Metabolites in Nicotiana tabacum filler leaves just after inoculation with Enterobacter hormaechei

Tobacco filler leaves at 30% moisture were sprayed with a washed suspension of Enterobacter hormaechei to start solid-state fermentation. They were sampled at the start, before incubation at 30 °C and 70% humidity. Extracts were methoximated and silylated, then profiled by gas chromatography–time-of-flight mass spectrometry.

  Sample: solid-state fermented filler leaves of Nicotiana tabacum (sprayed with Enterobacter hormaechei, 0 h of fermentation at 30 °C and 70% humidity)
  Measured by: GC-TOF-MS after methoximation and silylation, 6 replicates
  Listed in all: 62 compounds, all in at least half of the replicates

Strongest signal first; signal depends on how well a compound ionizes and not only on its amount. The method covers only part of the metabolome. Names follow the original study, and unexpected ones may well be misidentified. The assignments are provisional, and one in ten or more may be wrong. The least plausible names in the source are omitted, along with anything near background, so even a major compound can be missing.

  Proline
  Fructose
  Malic acid
  Hexose
  Pyroglutamic acid
  Threonic acid
  Palmitic acid
  Cryptochlorogenic acid
  Glucose
  Malonic acid
  myo-Inositol
  Alanine
  Methionine
  Quinic acid
  Glyceric acid
  Lactic acid
  Glycerol
  Succinic acid
  Maltose
  Phosphate
  Glycolic acid
  Galactinol
  FA 18:3
  Caffeic acid
  Fumaric acid
  Linoleic acid
  alpha-Tocopherol
  Aspartic acid
  Tyrosine
  Citric acid
  Galactosylglycerol
  Ethanolamine
  Dehydroascorbic acid
  Phenylalanine
  1-Kestose
  Arabinose
  Xylose
  Glutamine
  Nicotinic acid
  Ascorbic acid
  Pyruvic acid
  Inosine
  Shikimic acid
  Valine
  Glutamic acid
  Oxalic acid
  Stearic acid
  Scopoletin
  Galacturonic acid
  Uridine
  Threonine
  Protocatechuic acid
  4-Hydroxybenzoic acid
  Glycerophosphoric acid
  Pantothenic acid
  Campesterol
  Isoleucine
  beta-Alanine
  Uracil
  Fructose 6-phosphate
  Serine
  Glycine

The list is dominated by proline, fructose and malic acid, with hexoses, pyroglutamic and threonic acids next. Phenylpropanoids such as cryptochlorogenic acid, caffeic acid and scopoletin are present, along with quinic acid, the acid part of chlorogenic acids. At this stage the inoculum adds little biomass, so the profile mainly reflects the leaf.